== 3-Hydroxyhexanoylcarnitine ==

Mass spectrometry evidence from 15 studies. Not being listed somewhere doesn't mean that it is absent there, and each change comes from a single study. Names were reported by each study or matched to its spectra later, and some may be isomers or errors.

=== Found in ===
- urine (Homo sapiens); 2 studies
- gastrocnemius muscle (Mus musculus); 2 studies
- liver (Mus musculus); 2 studies
- colostrum (Homo sapiens); 1 study
- patient-derived xenograft tumor (Homo sapiens with Mus musculus); 1 study
- breast tumor (Homo sapiens); 1 study
- glioblastoma xenograft (Homo sapiens with Mus musculus); 1 study
- pancreas (Homo sapiens); 1 study
- lung (Mus musculus); 1 study
- lens fiber cells (Mus musculus); 1 study
- placenta (Mus musculus); 1 study
- brain (Mus musculus); 1 study
- heart (Sus scrofa); 1 study

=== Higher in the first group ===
- lenses of wild-type C57BL/6J mice | postnatal day 3 vs embryonic day 18 | 2.1-fold (n=4)
- lung of female ApoE-/- mice | cigarette smoke vs filtered air, 6 months | 1.7-fold (n=9)
- skeletal muscle of adult male C57BL/6J mice | high-fat diet vs standard diet, wild type | 2.4-fold (n=5)
- skeletal muscle of adult male C57BL/6J mice | high-fat diet vs standard diet, NQO1 transgenic | 2.7-fold (n=5)

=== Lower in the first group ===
- lung of female ApoE-/- mice | smoking cessation after 3 months vs continued cigarette smoke, 6 months | 1.8-fold (n=9)